**PE P-32:0**

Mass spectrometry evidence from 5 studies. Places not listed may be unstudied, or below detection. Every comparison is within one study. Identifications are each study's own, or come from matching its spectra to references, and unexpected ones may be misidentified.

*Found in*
skeletal muscle (Homo sapiens)  1 study
heart left ventricle (Homo sapiens)  1 study
breast milk (Homo sapiens)  1 study
heart (Mus musculus)  1 study
cerebral cortex (Mus musculus)  1 study

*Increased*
nicotinamide riboside chow (8 weeks) vs control chow, Taz knockout [heart of mice]: 1.6× (n=6)